Energy metabolites in the phage-resistant mutant WRP of enterotoxigenic Escherichia coli compared with wild type

Enterotoxigenic Escherichia coli cells of a phage-resistant mutant called WRP and of the parental wild type were grown for 18 h in LB broth, then pelleted. Their polar metabolites were measured with a targeted LC-MS/MS panel of central energy metabolites. WRP was isolated after exposure to bacteriophage and owes its resistance to changes in RapZ. RapZ is an adaptor that normally promotes the decay of the small RNA GlmZ; GlmZ in turn activates translation of GlmS, the enzyme that makes glucosamine-6-phosphate (GlcN6P), which is the first committed precursor of the cell envelope, including lipopolysaccharide.

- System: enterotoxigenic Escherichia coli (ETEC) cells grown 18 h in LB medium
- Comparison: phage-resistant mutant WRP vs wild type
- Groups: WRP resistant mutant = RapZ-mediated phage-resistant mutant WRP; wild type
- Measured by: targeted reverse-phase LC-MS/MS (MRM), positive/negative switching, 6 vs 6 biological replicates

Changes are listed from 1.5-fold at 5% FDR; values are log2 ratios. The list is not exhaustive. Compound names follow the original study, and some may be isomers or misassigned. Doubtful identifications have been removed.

Of 34 compounds compared, 3 were higher and 5 lower in “WRP resistant mutant” than in “wild type”.

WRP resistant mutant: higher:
Molecule	Log2 ratio	Same direction in	q
Glucosamine 6-phosphate	+21.0	6/6	8e-15
Malic acid	+1.2	6/6	0.0002
Lactic acid	+0.8	6/6	0.008

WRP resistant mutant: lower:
Metabolite	Log2 ratio	Same direction in	q
Glucose	-2.1	6/6	0.0002
Citric acid	-1.4	6/6	0.0002
Succinic semialdehyde	-1.4	6/6	0.0001
Aspartic acid	-1.1	6/6	2e-07
3-Hydroxybutyric acid	-0.7	6/6	0.003

Glucosamine 6-phosphate was barely detectable in wild-type cells, so its fold change is enormous but imprecise. What matters is that it accumulates in the mutant, as expected when RapZ control of GlcN6P synthesis is lost. The other shifts are modest and fall in central carbon metabolism: malate and lactate are higher, while glucose, citrate, succinic semialdehyde and aspartate are lower.